Title: Tryptophol

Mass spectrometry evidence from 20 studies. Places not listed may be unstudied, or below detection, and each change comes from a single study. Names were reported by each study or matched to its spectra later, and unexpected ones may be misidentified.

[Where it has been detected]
- intestinal contents (Mus musculus)	2 studies
- feces (Mus musculus)	2 studies
- cultured cells (Saccharomyces cerevisiae)	2 studies
- blood serum (Bos grunniens)	1 study
- cultured cells (Candida albicans)	1 study
- cultured cells (Candida glabrata)	1 study
- mycelium (Cytospora chrysosperma)	1 study
- feces (Gallus gallus)	1 study
- feces (Homo sapiens)	1 study
- cultured cells (Komagataella phaffii)	1 study
- colonic contents (Mus musculus)	1 study
- feces (Panthera tigris altaica)	1 study
- feces (Rattus norvegicus)	1 study
- cecal content (Sus scrofa)	1 study
- mycelium (Verticillium dahliae)	1 study
- wine (Vitis vinifera with Saccharomyces cerevisiae)	1 study

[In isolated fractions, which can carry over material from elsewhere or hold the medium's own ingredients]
- cultured cells, culture medium (Saccharomyces cerevisiae)	1 study

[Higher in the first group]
- Candida glabrata cells incubated in DMEM | ASN2 deletion vs wild type, both 3 h in DMEM | 2.5-fold (n=6)